Time course of amino acids and biogenic amines in plasma and bone marrow of rhesus macaques infected with Plasmodium knowlesi

Rhesus macaques were inoculated with Plasmodium knowlesi sporozoites. Blood plasma and bone marrow aspirate plasma were collected at five scheduled time points and before necropsy. Amino acids and biogenic amines were quantified by liquid chromatography tandem mass spectrometry with a targeted kit. Kynurenine is produced from tryptophan by an enzyme that inflammation induces.

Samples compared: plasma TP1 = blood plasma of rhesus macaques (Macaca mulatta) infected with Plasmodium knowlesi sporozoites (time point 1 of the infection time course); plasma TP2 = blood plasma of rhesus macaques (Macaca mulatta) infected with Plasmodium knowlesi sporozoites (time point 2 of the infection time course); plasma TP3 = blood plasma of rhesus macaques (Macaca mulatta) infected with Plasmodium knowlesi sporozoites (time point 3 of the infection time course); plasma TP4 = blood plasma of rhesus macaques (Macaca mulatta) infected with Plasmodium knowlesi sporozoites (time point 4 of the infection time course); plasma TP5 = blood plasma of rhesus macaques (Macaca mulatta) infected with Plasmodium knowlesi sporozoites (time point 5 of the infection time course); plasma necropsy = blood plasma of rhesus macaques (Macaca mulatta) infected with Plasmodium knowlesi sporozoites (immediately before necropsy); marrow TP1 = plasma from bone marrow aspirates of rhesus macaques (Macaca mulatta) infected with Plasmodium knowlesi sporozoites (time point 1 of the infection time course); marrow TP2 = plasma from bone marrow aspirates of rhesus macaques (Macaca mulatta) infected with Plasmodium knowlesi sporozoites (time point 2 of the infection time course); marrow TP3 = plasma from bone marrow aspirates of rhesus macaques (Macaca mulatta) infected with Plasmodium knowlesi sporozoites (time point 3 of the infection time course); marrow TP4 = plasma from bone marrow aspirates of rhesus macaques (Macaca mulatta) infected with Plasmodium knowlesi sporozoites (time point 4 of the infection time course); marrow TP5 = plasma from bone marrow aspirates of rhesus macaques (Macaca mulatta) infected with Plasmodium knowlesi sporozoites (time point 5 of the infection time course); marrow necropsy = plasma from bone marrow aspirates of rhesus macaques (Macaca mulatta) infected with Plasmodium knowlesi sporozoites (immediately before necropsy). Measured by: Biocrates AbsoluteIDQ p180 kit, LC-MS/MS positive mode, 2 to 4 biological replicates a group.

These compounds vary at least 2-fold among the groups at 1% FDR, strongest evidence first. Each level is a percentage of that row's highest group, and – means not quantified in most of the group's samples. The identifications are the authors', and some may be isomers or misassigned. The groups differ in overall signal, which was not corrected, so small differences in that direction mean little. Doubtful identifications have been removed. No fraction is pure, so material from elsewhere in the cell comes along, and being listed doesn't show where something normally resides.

metabolite,plasma TP1,plasma TP2,plasma TP3,plasma TP4,plasma TP5,plasma necropsy,marrow TP1,marrow TP2,marrow TP3,marrow TP4,marrow TP5,marrow necropsy
Spermidine,12,11,12,11,11,10,93,76,100,70,57,73
Aspartic acid,23,22,19,23,22,26,99,100,77,47,54,91
Spermine,22,20,26,21,18,17,83,85,100,72,48,70
Methionine sulfoxide,44,56,24,21,79,42,35,46,20,12,100,52
Kynurenine,34,30,30,63,71,79,30,35,32,39,84,100
Taurine,56,52,41,41,42,64,92,100,83,53,58,95
Glutamic acid,48,51,47,46,45,56,100,86,76,60,62,93
Tryptophan,86,67,100,60,54,53,91,84,88,36,55,51
Methionine,73,52,55,47,76,50,73,61,45,43,100,52

Spermidine and spermine are several-fold higher, and aspartate, glutamate and taurine consistently higher, in marrow aspirate plasma than in blood plasma at every time point. These metabolites are abundant inside cells, so the difference likely reflects the cell-rich aspirate and release during its processing. Kynurenine rises in later samples in both compartments while tryptophan tends to fall, consistent with inflammation-driven tryptophan breakdown.